# Streptococcus pyogenes PS006 (M28) cells: polar metabolites after 2 h in pooled human serum versus RPMI 1640

PS006 is an emm type M28 Streptococcus pyogenes isolate recovered from urine; M28 strains are linked to puerperal and invasive disease. Cells grown overnight in rich broth were moved either into pooled human serum, as a stand-in for blood, or into RPMI 1640 medium. They were then quenched in cold PBS, washed and extracted, and the derivatized metabolites were measured by targeted GC-MS/MS.

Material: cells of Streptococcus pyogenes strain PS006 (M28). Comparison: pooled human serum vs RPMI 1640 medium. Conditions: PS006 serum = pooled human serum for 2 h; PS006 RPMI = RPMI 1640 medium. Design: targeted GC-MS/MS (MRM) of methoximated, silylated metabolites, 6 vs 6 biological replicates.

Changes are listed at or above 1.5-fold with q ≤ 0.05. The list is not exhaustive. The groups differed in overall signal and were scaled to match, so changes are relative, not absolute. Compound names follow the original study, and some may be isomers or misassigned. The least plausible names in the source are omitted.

Of 53 compounds tested, 9 were higher and 12 lower in “PS006 serum” than in “PS006 RPMI”.

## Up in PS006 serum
name	fold change
Mannose 6-phosphate	150-fold
Malic acid	21-fold
Lysine	6.8-fold
Nicotinic acid	3.9-fold
Adenosine	2.8-fold
Ribulose 5-phosphate	2.3-fold
Succinic acid	2.2-fold
Alanine	2.2-fold
Citric acid	1.7-fold

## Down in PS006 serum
name	fold change
2-Phosphoglyceric acid	450-fold
3-Phosphoglyceric acid	230-fold
Asparagine	35-fold
Serine	29-fold
Threonine	12-fold
Pantothenic acid	6.5-fold
Pyruvic acid	3.6-fold
Thymine	2.7-fold
Methionine	2.6-fold
Dihydroxyacetone phosphate	1.9-fold
Glycerol 3-phosphate	1.7-fold

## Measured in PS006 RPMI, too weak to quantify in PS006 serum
compound	replicates detected
Phosphoenolpyruvic acid	6/6

The lower glycolytic intermediates collapse in serum. 2-Phosphoglycerate and 3-phosphoglycerate fall by over 200-fold, and phosphoenolpyruvate was detected only in the RPMI-grown cells. Asparagine, serine and threonine are also much lower, while mannose 6-phosphate and malate rise strongly.